**PS 38:7**

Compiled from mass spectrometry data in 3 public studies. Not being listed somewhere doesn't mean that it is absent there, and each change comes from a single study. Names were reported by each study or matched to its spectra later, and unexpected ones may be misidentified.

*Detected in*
Huh7 cells (Homo sapiens); 1 study
heart (Mus musculus); 1 study
kidney (Mus musculus); 1 study

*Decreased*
nicotinamide riboside chow (8 weeks) vs control chow, Taz knockout [heart of mice]: 2.6-fold (n=6)
ischemia-reperfusion injury (45 days) vs uninjured, young mice [kidneys of male C57BL/6J mice]: 1.8-fold (n=3)
ischemia-reperfusion injury (45 days) vs uninjured, aged mice [kidneys of male C57BL/6J mice]: 3.4-fold (n=3)